**Polar metabolites and lipids detected in mouse brain by positive-mode HILIC LC-MS/MS**

Whole brains were taken from male db/db mice, which lack a functional leptin receptor and become obese and diabetic, and from lean db/m controls. Over 12 weeks the mice were gavaged with Pu-erh tea, its pigment fraction theabrownin, metformin, or nothing, and a high-fat diet was given in the final 4 weeks. Extracts were analysed by hydrophilic interaction chromatography with positive-ion tandem mass spectrometry. This list pools the names reported for all groups.

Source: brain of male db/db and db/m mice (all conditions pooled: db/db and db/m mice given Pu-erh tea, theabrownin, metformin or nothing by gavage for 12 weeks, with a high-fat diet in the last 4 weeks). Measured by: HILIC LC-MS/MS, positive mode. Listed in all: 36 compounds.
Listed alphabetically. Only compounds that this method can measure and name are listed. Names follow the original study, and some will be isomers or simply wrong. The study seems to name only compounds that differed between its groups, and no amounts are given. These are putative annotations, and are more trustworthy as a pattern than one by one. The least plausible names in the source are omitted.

1-Methylhistamine
2-Methylbutyrylcarnitine
3-Methoxytyramine
Acetylcholine
ADMA
ADP-ribose
Alanine
Aspartic acid
Betaine
CAR 16:0
CAR 4:0
Creatine
Deoxyguanosine
GABA
Glutathione
Glycerophosphocholine
Guanosine
Histamine
Histidine
Hypoxanthine
IMP
Inosine
LPI 18:0
Lysine
Methionine
Methylimidazoleacetic acid
Oleoyl ethanolamide
PC 16:0_16:0
PC P-16:0/16:0
PE 16:0_22:6
PE P-16:0/22:6
Phosphoethanolamine
Proline
S-Adenosylhomocysteine
SM 18:1;O2/18:1
SM 18:1;O2/24:1

Several neurotransmitters and their metabolites appear, including GABA, acetylcholine, histamine, 1-methylhistamine and the dopamine metabolite 3-methoxytyramine. The lipids include plasmalogen and diacyl phosphatidylethanolamines carrying 22:6, which is typical of neural membranes, along with sphingomyelins with 18:1 and 24:1 chains.